## Metabolites in oropharyngeal swabs from healthy children (negative-ion HILIC)

Swabs rubbed against the back of the throat of healthy children under 16 were extracted with an acetonitrile, methanol and water mixture. The extracts were analysed by hydrophilic-interaction liquid chromatography and tandem mass spectrometry in negative-ion mode. These children were the healthy comparison group in a study of influenza A pneumonia. A throat swab picks up host epithelial cells, mucus and the resident bacteria, so its metabolites come from both the child and the oropharyngeal microbiota.

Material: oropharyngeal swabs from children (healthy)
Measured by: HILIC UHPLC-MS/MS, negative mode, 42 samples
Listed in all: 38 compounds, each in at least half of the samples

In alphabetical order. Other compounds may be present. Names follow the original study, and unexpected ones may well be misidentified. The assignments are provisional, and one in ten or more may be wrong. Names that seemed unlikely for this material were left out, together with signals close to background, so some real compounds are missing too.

2-Oxobutanoic acid; 2-Oxoglutaric acid; 3-Hydroxybutyric acid; 3-Methyl-2-oxobutanoic acid; 3-Methyl-2-oxovaleric acid; 4-Hydroxybenzoic acid; 4-Hydroxyphenylpyruvic acid; Alanine; Allantoin; Azelaic acid; Benzoic acid; Caproic acid; Cholesterol sulfate; Creatine; Creatinine; Fucose; Galactose; Glutaric acid; Glycerol 2-phosphate.
Glycolic acid; Hippuric acid; Inosine; Lactose; Lauric acid; LPE 18:1; Mannose; Oleic acid; Orotic acid; Pentadecanoic acid; Proline; Propionic acid; Pseudouridine; Succinic acid; Thymidine; Uracil; Uridine; Valeric acid; Xanthine.

Short-chain organic acids such as propionic, succinic, valeric and caproic acid appear alongside branched-chain keto acids and nucleosides. Several of these acids are typical bacterial fermentation products. Cholesterol sulfate, a lipid of squamous epithelium, was also detected. The list is unranked, so it says which compounds were found but not how abundant they are.